**2-Hydroxyphenylacetic acid**

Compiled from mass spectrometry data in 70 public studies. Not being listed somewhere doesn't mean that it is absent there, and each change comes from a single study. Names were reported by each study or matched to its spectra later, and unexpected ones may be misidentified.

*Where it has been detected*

- blood plasma (Homo sapiens); 14 studies
- feces (Homo sapiens); 11 studies
- blood serum (Mus musculus); 9 studies
- urine (Homo sapiens); 8 studies
- feces (Mus musculus); 7 studies
- blood serum (Homo sapiens); 6 studies
- cecal contents (Mus musculus); 3 studies
- liver (Mus musculus); 2 studies
- blood plasma (Mus musculus); 2 studies
- feces (Sus scrofa); 2 studies
- feces (Bos taurus); 1 study
- feces (Capra hircus); 1 study
- feces (Cervus elaphus); 1 study
- feces (Felis catus); 1 study
- feces (Gallus gallus); 1 study
- colon (Macaca fascicularis); 1 study
- hepatocellular carcinoma (Mus musculus); 1 study
- colon contents (Mus musculus); 1 study
- feces (Mus musculus with Limosilactobacillus fermentum); 1 study
- small intestinal content (Mus musculus); 1 study
- prostate (Mus musculus); 1 study
- fetal serum (Mus musculus); 1 study
- colon contents (Sus scrofa); 1 study

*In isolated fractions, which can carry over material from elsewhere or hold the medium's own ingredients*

- root apoplastic fluid, culture medium (Brassica rapa with Pseudomonas sp.); 1 study
- urine, extracellular vesicles (Homo sapiens); 1 study

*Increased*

- Charles River (hyperparasitemia-susceptible) vs Jackson (resistant) vendor mice — blood serum of 7-week-old female C57BL/6 mice — 2× (n=6)
- wild vs captive red deer — feces of Gansu red deer (Cervus elaphus kansuensis) — 6.5× (n=6)
- inflammatory bowel disease vs healthy controls — human feces — 3.1× (n=43)
- intermittent fasting vs control — liver tissue of mice with MAFLD-associated hepatocellular carcinoma — 3.8× (n=5)

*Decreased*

- oncolytic VSVΔ51 injection vs PBS — feces of female mice — 3.5× (n=4)